== Muscle metabolites in Hezuo pigs after five days at -15 °C versus room temperature, positive-mode LC-MS ==

Hezuo pigs, a cold-adapted local breed from Gansu, China, were kept either at about 23 °C or in a climate chamber at about -15 °C with free access to feed and water. After five days, biceps femoris muscle was collected and profiled by untargeted reverse-phase liquid chromatography–mass spectrometry in positive ion mode.

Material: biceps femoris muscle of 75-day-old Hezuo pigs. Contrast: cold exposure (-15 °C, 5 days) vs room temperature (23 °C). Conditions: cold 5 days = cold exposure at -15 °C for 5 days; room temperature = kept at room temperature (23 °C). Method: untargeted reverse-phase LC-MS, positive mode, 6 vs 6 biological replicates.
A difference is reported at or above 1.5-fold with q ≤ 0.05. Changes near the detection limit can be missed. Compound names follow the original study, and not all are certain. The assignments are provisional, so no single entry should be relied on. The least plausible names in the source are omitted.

Of 62 compounds tested, none was higher and 1 lower in “cold 5 days” than in “room temperature”.

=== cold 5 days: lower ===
Metabolite	Fold change	Replicates agreeing
LPE 18:1	1.9×	6/6

The lysophospholipid LPE 18:1 is lower after cold exposure.